# Tiliroside

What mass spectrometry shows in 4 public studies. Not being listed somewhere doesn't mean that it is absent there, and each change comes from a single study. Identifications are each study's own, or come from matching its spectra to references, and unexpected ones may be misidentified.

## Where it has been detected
  leaf (Bromus erectus) [1 study]
  tea infusion (Camellia sinensis) [1 study]
  leaf (Chronopappus bifrons) [1 study]
  fruit (Fragaria x ananassa) [1 study]
  leaf (Heterocoma gracilis) [1 study]
  leaf (Knautia arvensis) [1 study]
  leaf (Lychnophora salicifolia) [1 study]
  leaf (Lychnophora santosii) [1 study]

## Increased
  white vs full red stage, FaCMT3 mutant fruit, in fruit of cultivated strawberry (Fragaria x ananassa 'Benihoppe'): 2.8-fold (n=6)

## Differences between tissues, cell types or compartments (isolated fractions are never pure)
  leaf vs fine root, in Knautia arvensis: 230-fold higher (n=24)